## Serum metabolites in human hepatocellular carcinoma compared with healthy controls (HILIC LC-MS, positive ion mode)

Fasting blood from patients with histologically confirmed hepatocellular carcinoma, who underwent curative liver resection without prior antitumour treatment, was compared with blood from healthy people by untargeted hydrophilic-interaction LC-MS in positive ion mode. Hepatocellular carcinoma usually arises in a liver already damaged by chronic hepatitis B or cirrhosis, so differences from healthy people may reflect the underlying liver disease as well as the tumour. Short-chain acylcarnitines are carnitine esters of acyl-CoA intermediates, and isobutyrylcarnitine comes from the breakdown of the branched-chain amino acid valine.

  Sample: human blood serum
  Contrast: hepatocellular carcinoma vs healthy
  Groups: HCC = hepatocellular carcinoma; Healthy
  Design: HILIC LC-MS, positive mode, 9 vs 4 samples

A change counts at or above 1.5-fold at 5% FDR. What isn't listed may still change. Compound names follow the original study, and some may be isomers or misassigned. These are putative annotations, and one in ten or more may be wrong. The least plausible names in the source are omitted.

Of 91 compounds compared, none was higher and 1 lower in “HCC” than in “Healthy”.

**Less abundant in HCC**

| Compound | Factor | Consistent replicates |
| --- | --- | --- |
| Isobutyrylcarnitine | 2x | 9/9 |

Isobutyrylcarnitine, a by-product of valine catabolism, is lower in the carcinoma sera than in healthy sera. Several sera from people with chronic hepatitis B or cirrhosis also show lower levels, so the shift may reflect chronic liver disease in general and not the tumour specifically. The healthy group is small, and acylcarnitine levels can also vary with diet and fasting state.